## Phenolic compounds in destoned sweet cherry fruits (Prunus avium): Tuscan cv. Morellona compared with commercial cv. Durone, 2016

Morellona is a heritage Tuscan sweet cherry variety from a regional germplasm orchard; its fruits were harvested about 60 days after flowering in 2016. The commercial variety Durone was bought at a local shop for comparison. Whole fruits without stones were freeze-dried, extracted in aqueous methanol and analysed by liquid chromatography–tandem mass spectrometry, with attention to compounds that differed among varieties. These include proanthocyanidins (A- and B-type flavanol oligomers), flavonols and hydroxycinnamic acid esters such as chlorogenic acid.

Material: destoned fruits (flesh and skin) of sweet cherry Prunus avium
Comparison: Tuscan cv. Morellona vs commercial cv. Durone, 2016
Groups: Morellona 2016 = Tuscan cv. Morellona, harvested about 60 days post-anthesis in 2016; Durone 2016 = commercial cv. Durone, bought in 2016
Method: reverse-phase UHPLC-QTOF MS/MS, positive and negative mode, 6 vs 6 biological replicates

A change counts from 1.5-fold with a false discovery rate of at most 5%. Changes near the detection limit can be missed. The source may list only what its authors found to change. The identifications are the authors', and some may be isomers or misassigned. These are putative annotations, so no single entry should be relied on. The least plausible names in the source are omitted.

Of 15 compounds tested, 13 were higher and none lower in “Morellona 2016” than in “Durone 2016”.

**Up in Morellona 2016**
B-type flavanol tetramer | 38x, 6/6 agree
A-type flavanol tetramer | 24x, 6/6 agree
B-type flavanol trimer | 16x, 6/6 agree
Flavanol hexoside | 13x, 6/6 agree
B-type flavanol dimer | 9.5x, 6/6 agree
A-type flavanol dimer | 7x, 6/6 agree
Epicatechin | 6.9x, 6/6 agree
Epiafzelechin-epicatechin | 6.6x, 6/6 agree
Quercetin | 4.3x, 6/6 agree
Chlorogenic acid | 3.2x, 6/6 agree
Coumaroylquinic acid | 2.9x, 6/6 agree
Catechin | 2.1x, 6/6 agree
Neochlorogenic acid | 1.9x, 6/6 agree

Morellona was richer than Durone in flavanols, most of all in the larger oligomers (tetramers and trimers). The monomer catechin and the hydroxycinnamic acid esters differed only about two- to threefold. Because the Durone fruit was shop-bought, differences in growing site, ripeness and post-harvest storage may add to the difference between varieties. The study describes four biological replicates per variety, each pooled from fruits of at least three trees, so the six replicates per group likely include repeated measurements of the same pools.